Title: Plasma lipids and hydrophobic metabolites on day 14 versus day 10 of experimental autoimmune myocarditis in vehicle-treated mice

Autoimmune myocarditis was induced in male BALB/c mice by immunization on days 0 and 7 with a cardiac alpha-myosin heavy chain peptide in complete Freund's adjuvant. The mice were gavaged with water three times a week, and separate groups were bled on day 10 and day 14. This profiling method favours hydrophobic compounds such as phospholipids, acylcarnitines and sterols.

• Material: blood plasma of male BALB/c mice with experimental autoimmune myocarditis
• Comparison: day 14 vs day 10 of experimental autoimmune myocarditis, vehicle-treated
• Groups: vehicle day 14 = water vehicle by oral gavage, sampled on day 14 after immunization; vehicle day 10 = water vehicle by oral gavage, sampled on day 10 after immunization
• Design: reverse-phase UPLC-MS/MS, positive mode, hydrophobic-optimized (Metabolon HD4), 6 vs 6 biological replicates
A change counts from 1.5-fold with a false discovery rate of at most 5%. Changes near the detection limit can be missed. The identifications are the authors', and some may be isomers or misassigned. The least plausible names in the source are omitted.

Of 235 compounds tested, 1 was higher and none lower in “vehicle day 14” than in “vehicle day 10”.

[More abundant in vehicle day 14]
metabolite	fold change	consistent replicates
Retinol	2.3×	6/6

Retinol, the circulating form of vitamin A, rose. It remained higher on day 21 and in metformin-treated mice at both later time points.